== N-Methylhistidine ==

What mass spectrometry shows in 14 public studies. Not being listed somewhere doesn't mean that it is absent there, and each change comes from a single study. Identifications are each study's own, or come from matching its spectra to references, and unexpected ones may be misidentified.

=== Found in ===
* blood plasma (Homo sapiens)	2 studies
* blood plasma (Mus musculus)	2 studies
* milk (Bubalus bubalis)	1 study
* milk (Camelus bactrianus)	1 study
* blood serum (Canis lupus familiaris)	1 study
* skeletal muscle (Capra hircus)	1 study
* milk (Capra hircus)	1 study
* milk (Equus asinus)	1 study
* feces (Gallus gallus)	1 study
* blood (Homo sapiens)	1 study
* urine (Homo sapiens)	1 study
* blood serum (Homo sapiens)	1 study
* colon (Macaca fascicularis)	1 study
* feces (Mus musculus)	1 study
* milk (Ovis aries)	1 study

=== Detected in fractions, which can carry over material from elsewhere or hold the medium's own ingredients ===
* urine, extracellular vesicles (Homo sapiens)	1 study